**UDP-galactose**

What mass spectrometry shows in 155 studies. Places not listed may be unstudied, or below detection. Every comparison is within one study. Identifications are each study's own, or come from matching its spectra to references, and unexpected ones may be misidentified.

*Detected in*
• liver (Mus musculus); 7 studies
• brain (Mus musculus); 5 studies
• colon (Mus musculus); 3 studies
• liver (Eleutheronema tetradactylum); 2 studies
• cultured cells (Escherichia coli); 2 studies
• cultured cells (Klebsiella pneumoniae); 2 studies
• cerebral cortex (Mus musculus); 2 studies
• RAW264.7 cells (Mus musculus); 2 studies
• heart (Mus musculus); 2 studies
• quadriceps muscle (Mus musculus); 2 studies
• liver (Oncorhynchus mykiss); 2 studies
• liver (Rattus norvegicus); 2 studies
• cultured cells (Acidithiobacillus ferrooxidans); 1 study
• skin (Ahaetulla prasina); 1 study
• hindgut (Apis mellifera); 1 study
• liver (Aquarana catesbeiana); 1 study
• root (Arabidopsis thaliana); 1 study
• leaf (Arabidopsis thaliana); 1 study
• leaf (Arabidopsis thaliana with Pseudomonas syringae); 1 study
• mycelium (Aspergillus fumigatus); 1 study
• taproot (Beta vulgaris); 1 study
• brain (Bombus terrestris); 1 study
• milk (Bos grunniens); 1 study
• jejunum (Bos grunniens); 1 study
• jejunum (Bos grunniens with Escherichia coli); 1 study
• jejunum (Bos grunniens with Escherichia coli with Pediococcus pentosaceus); 1 study
• MDBK cells (Bos taurus); 1 study
• colostrum (Bos taurus); 1 study
• milk (Bos taurus); 1 study
• milk (Bubalus bubalis); 1 study
• leaf (Camellia sinensis); 1 study
• milk (Camelus bactrianus); 1 study
• skeletal muscle (Capra hircus); 1 study
• milk (Capra hircus); 1 study
• uterus (Capra hircus); 1 study
• pericarp (Capsicum annuum); 1 study
• seed (Capsicum annuum); 1 study
• placenta (Capsicum annuum); 1 study
• calyx (Capsicum annuum); 1 study
• fruit stalk (Capsicum annuum); 1 study
• cultured cells (Chlorella); 1 study
• cultured cells (Chlorella sp.); 1 study
• fruit pith (Citrus reticulata); 1 study
• sperm (Crassostrea gigas); 1 study
• oocytes (Crassostrea gigas); 1 study
• root (Cucurbita pepo); 1 study
• tuber (Dioscorea polystachya); 1 study
• brain (Eleutheronema tetradactylum); 1 study
• intestine (Eleutheronema tetradactylum); 1 study
• biofilm (Enterococcus faecalis); 1 study
• milk (Equus asinus); 1 study
• cultured cells (Euglena gracilis); 1 study
• root (Fragaria x ananassa); 1 study
• fruit (Fragaria × ananassa); 1 study
• breast muscle (Gallus gallus); 1 study
• subcutaneous adipose tissue (Gallus gallus domesticus); 1 study
• mycelium (Glomerella cingulata); 1 study
• root (Glycine max); 1 study
• seed (Glycine max); 1 study
• cultured cells (Helicobacter pylori); 1 study
• HEK293 cells (Homo sapiens); 1 study
• HONE-1 cells (Homo sapiens); 1 study
• T47D cells (Homo sapiens); 1 study
• myometrium (Homo sapiens); 1 study
• HAP1 cells (Homo sapiens); 1 study
• HepG2 cells (Homo sapiens); 1 study
• NCI-H28 cells (Homo sapiens); 1 study
• vagina (Homo sapiens); 1 study
• HCT116 cells (Homo sapiens); 1 study
• Huh7 cells (Homo sapiens); 1 study
• HK-2 cells (Homo sapiens); 1 study
• A549 cells (Homo sapiens); 1 study
• diabetic foot ulcer (Homo sapiens with Staphylococcus aureus); 1 study
• SK-OV-3 cells (Homo sapiens); 1 study
• skin fibroblasts (Homo sapiens); 1 study
• biliary organoids (Homo sapiens); 1 study
• bronchial epithelial lining fluid (Homo sapiens); 1 study
• Ramos cells (Homo sapiens); 1 study
• breast milk (Homo sapiens); 1 study
• PC-3M cells (Homo sapiens); 1 study
• Calu-3 cells (Homo sapiens); 1 study
• patient-derived xenograft tumor (Homo sapiens with Mus musculus); 1 study
• breast tumor (Homo sapiens); 1 study
• MCF-7 cells (Homo sapiens); 1 study
• MDA-MB-231 cells (Homo sapiens); 1 study
• activated T cells (Homo sapiens); 1 study
• milk (Homo sapiens); 1 study
• glioblastoma xenograft (Homo sapiens with Mus musculus); 1 study
• Panc 10.05 cells (Homo sapiens); 1 study
• ISE6 cells (Ixodes scapularis); 1 study
• ISE6 cells (Ixodes scapularis with Anaplasma phagocytophilum); 1 study
• ISE6 cells (Ixodes scapularis with Borrelia burgdorferi); 1 study
• ISE6 cells (Ixodes scapularis with Rickettsia buchneri); 1 study
• mycelium (Kitasatospora aureofaciens); 1 study
• cultured cells (Komagataella phaffii); 1 study
• shoot (Lavandula angustifolia); 1 study
• forewing (Lycorma delicatula); 1 study
• cultured cells (Mesotaenium endlicherianum); 1 study
• cultured cells (Microcystis aeruginosa); 1 study
• glioblastoma (Mus musculus); 1 study
• bone marrow-derived dendritic cells (Mus musculus); 1 study
• tumor-associated macrophages (Mus musculus); 1 study
• heart left ventricle (Mus musculus); 1 study
• medial prefrontal cortex (Mus musculus); 1 study
• frontal lobe (Mus musculus); 1 study
• hippocampus (Mus musculus); 1 study
• 4T1 tumor (Mus musculus); 1 study
• MSIE cells (Mus musculus); 1 study
• gastrocnemius muscle (Mus musculus); 1 study
• lung (Mus musculus); 1 study
• NIH-3T3 cells (Mus musculus); 1 study
• lens (Mus musculus); 1 study
• lens fiber cells (Mus musculus); 1 study
• epididymal white adipose tissue (Mus musculus); 1 study
• skeletal muscle (Mus musculus); 1 study
• visceral white adipose tissue (Mus musculus); 1 study
• embryonic stem cells (Mus musculus); 1 study
• prostate (Mus musculus); 1 study
• placenta (Mus musculus); 1 study
• B cells (Mus musculus); 1 study
• embryonic fibroblasts (Mus musculus); 1 study
• striatum (Mus musculus); 1 study
• leaf (Nicotiana benthamiana); 1 study
• cultured cells (Nostoc sp.); 1 study
• abdominal aorta (Oryctolagus cuniculus); 1 study
• milk (Ovis aries); 1 study
• root (Peucedanum praeruptorum); 1 study
• stem (Peucedanum praeruptorum); 1 study
• leaf (Peucedanum praeruptorum); 1 study
• flower (Peucedanum praeruptorum); 1 study
• fruit (Peucedanum praeruptorum); 1 study
• leaf (Piper sarmentosum); 1 study
• flower (Piper sarmentosum); 1 study
• fruit (Piper sarmentosum); 1 study
• root (Piper sarmentosum); 1 study
• stem (Piper sarmentosum); 1 study
• fruiting body (Pleurotus geesteranus); 1 study
• cultured cells (Proteus mirabilis); 1 study
• root (Prunus mume with Prunus persica); 1 study
• root (Prunus mume); 1 study
• stem (Prunus mume); 1 study
• stem (Prunus mume with Prunus persica); 1 study
• esophagus (Rattus norvegicus); 1 study
• INS-1 cells (Rattus norvegicus); 1 study
• CTX TNA2 cells (Rattus norvegicus); 1 study
• callus (Rhododendron bailiense); 1 study
• cultured cells (Roseovarius nubinhibens); 1 study
• bark (Salix integra); 1 study
• bark (Salix miyabeana); 1 study
• flower (Salix songarica); 1 study
• leaf (Salix songarica); 1 study
• bark (Salix × jiangsuensis); 1 study
• shoot (Secale cereale); 1 study
• liver (Silurus meridionalis); 1 study
• leaf (Solanum tuberosum with Phytophthora infestans); 1 study
• cultured cells (Staphylococcus aureus); 1 study
• cultured cells (Streptococcus pneumoniae); 1 study
• cultured cells (Streptococcus pyogenes); 1 study
• cultured cells (Streptomyces coelicolor); 1 study
• cultured cells (Streptomyces virginiae); 1 study
• endometrium (Sus scrofa); 1 study
• jejunum (Sus scrofa); 1 study
• milk (Sus scrofa); 1 study
• heart (Sus scrofa); 1 study
• fruiting body (Tremella fuciformis); 1 study
• seed (Vicia faba); 1 study
• leaf (Vitis vinifera); 1 study
• fermented mung bean sour liquid (microbial community with Vigna radiata); 1 study
• enrichment culture (microbial community); 1 study
• compost (microbial community with Agaricus bisporus); 1 study
• hindgut (microbial community with Bombus terrestris); 1 study

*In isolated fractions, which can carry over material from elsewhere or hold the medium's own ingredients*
• cultured cells, culture medium (Akkermansia muciniphila); 1 study
• cultured cells, culture medium (Aspergillus fumigatus); 1 study
• cultured cells, culture medium (Lactobacillus fermentum); 1 study
• cultured cells, culture medium (Lactobacillus plantarum); 1 study

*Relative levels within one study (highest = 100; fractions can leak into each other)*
• Capsicum annuum: pericarp 100, placenta 19, calyx 15, fruit stalk 12, down to seed 9

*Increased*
• human A549 lung carcinoma cells | Newcastle disease virus infection (MOI 3, 24 h) vs mock | 5.9-fold (n=5)
• bone marrow-derived dendritic cells differentiated with GM-CSF from C57BL/6 mice | nano-granulated zoledronate (24 h) vs PBS | 6.6-fold (n=5)
• Streptococcus pneumoniae D39 cells grown in chemically defined medium | spxB mutant vs wild type | 3.9-fold (n=6)
• Streptococcus pneumoniae D39 cells grown in chemically defined medium | spxB lctO double mutant vs wild type | 2.5-fold (n=6)
• Mesotaenium endlicherianum SAG 12.97 cells grown on solid medium | UV-B for 1 h vs control light at 1 h | 3.4-fold (n=3)
• Mesotaenium endlicherianum SAG 12.97 cells grown on solid medium | UV-B for 2 h vs control light at 2 h | 3-fold (n=3)
• Mesotaenium endlicherianum SAG 12.97 cells grown on solid medium | 3 h UV-B vs control light, at 4 h | 1.9-fold (n=3)
• lenses of wild-type C57BL/6J mice | postnatal day 3 vs embryonic day 18 | 1.6-fold (n=4)
• liver of adult male wild toad-headed lizards (Phrynocephalus vlangalii) | high altitude (4250 m) vs low altitude (2960 m) population | 1.7-fold (n=10)
• human PC-3M prostate cancer cells | KMT9α siRNA knockdown vs control siRNA (72 h) | 3.1-fold (n=6)
• roots of Cucurbita pepo cv. Xinhu 105 seedlings | 200 mM NaCl vs water (1 day) | 2-fold (n=3)
• developing seeds of Vicia faba | 45 vs 30 days after anthesis, grain cultivar QiDou No.2 | 3.2-fold (n=6)
• developing seeds of Vicia faba | 45 vs 30 days after anthesis, vegetable cultivar TongCanXian No.7 | 10-fold (n=6)

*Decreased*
• colon tissue of male C57BL/6J mice | 14 Gy abdominal irradiation (3.5 days) vs sham irradiation | 2-fold (n=6)
• mycelium of Streptomyces strain KH13 (Streptomyces virginiae) scraped from CPDA plates | confrontation culture with fungal pathogen vs KH13 grown alone | 3.2-fold (n=3)
• Streptococcus pneumoniae D39 cells grown in chemically defined medium | zinc stress vs untreated | 2.7-fold (n=6)
• immortalized mouse embryonic fibroblasts (Pkm2 floxed, Cre-ER) | Pkm2 knockout (4-hydroxytamoxifen-induced Cre-ER) vs wild type | 2.2-fold (n=4)
• mung bean sour liquid, a traditionally fermented food | 6 h vs 1 h of fermentation | 1.6-fold (n=6)
• mung bean sour liquid, a traditionally fermented food | 12 h vs 1 h of fermentation | 2.6-fold (n=6)
• mung bean sour liquid, a traditionally fermented food | 24 h vs 1 h of fermentation | 3.6-fold (n=6)
• hearts of mice | cardiomyocyte-specific Zeb1 knockout vs Zeb1 fl/fl littermates | 15-fold (n=6)
• left ventricular myocardium of male C57BL/6J mice | myocardial ischemia-reperfusion (infarct border zone) vs sham | 4.4-fold (n=8)
• human Hep-G2 hepatoblastoma cells | 3-bromopyruvate (2 h) vs water vehicle | 2.2-fold (n=4)
• human Hep-G2 hepatoblastoma cells | menadione (2 h) vs DMSO vehicle | 8.5-fold (n=4)
• human Hep-G2 hepatoblastoma cells | antimycin A (2 h) vs DMSO vehicle | 5.4-fold (n=4)
• leaves of potato (Solanum tuberosum) plantlets | P. infestans 96 hpi vs before inoculation, susceptible cultivar Favorita | 2.6-fold (n=6)
• leaves of potato (Solanum tuberosum) plantlets | P. infestans 96 hpi vs before inoculation, resistant cultivar Ziyun No.1 | 1.8-fold (n=6)
• leaves of Peucedanum praeruptorum plants | flowering vs vegetative stage (leaf) | 4.1-fold (n=3)
• kernels of Chinese chestnut (Castanea mollissima) nuts stored at 2 °C | 6 months vs 0 months of storage at 2 °C, cultivar Yanlong | 2.2-fold (n=3)
• kernels of Chinese chestnut (Castanea mollissima) nuts stored at 2 °C | browning-resistant Yanshanzaofeng vs browning-susceptible Yanlong, at harvest | 1.7-fold (n=3)
• xenografts in Swiss nude mice of an IACS-010759-responsive patient-derived ER+ breast cancer bone metastasis model | IACS-010759 vs untreated, IACS-responsive PDX | 1.7-fold (n=5)
• dorsolateral prostate lobes of 24-week-old FVB mice | Hi-MYC vs wild type, both on control diet | 2-fold (n=6)
• human Ramos Burkitt lymphoma cells | oligomycin (1 µM overnight) vs untreated, BCR knockout | 2.3-fold (n=4)
• root graft interface of Prunus mume 'Longyan' grafted plants | Prunus mume rootstock vs Prunus persica rootstock | 4.2-fold (n=6)
• roots of Cucurbita pepo cv. Xinhu 105 seedlings | hydrogen-rich water vs water, both with 200 mM NaCl (1 day) | 1.8-fold (n=3)
• taproots of greenhouse-grown sugarbeet (Beta vulgaris) plants | 120 d storage at 5 °C vs at harvest | 2.8-fold (n=6)
• taproots of greenhouse-grown sugarbeet (Beta vulgaris) plants | 40 d storage at 12 °C vs at harvest | 2.6-fold (n=6)
• taproots of greenhouse-grown sugarbeet (Beta vulgaris) plants | 120 d storage at 12 °C vs at harvest | 5.1-fold (n=6)

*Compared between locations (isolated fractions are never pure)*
• Capsicum annuum | calyx vs pericarp | 6.8-fold lower (n=3)
• Salix songarica | flower vs leaf, both from Shihezi | 16-fold higher (n=3)
• Capsicum annuum | placenta vs pericarp | 5.1-fold lower (n=3)
• Capsicum annuum | seed vs pericarp | 11-fold lower (n=3)